# TG 18:2_18:2_20:0

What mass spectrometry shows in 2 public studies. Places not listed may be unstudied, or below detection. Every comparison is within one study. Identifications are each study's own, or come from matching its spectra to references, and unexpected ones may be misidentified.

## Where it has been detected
- root (Arabidopsis thaliana); 1 study
- berry (Vitis vinifera); 1 study

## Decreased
- roots of 14-day-old Arabidopsis thaliana seedlings grown in vitro | bzip60-3 vs wild type, both on 100 ng/ml tunicamycin | 1.7x (n=6)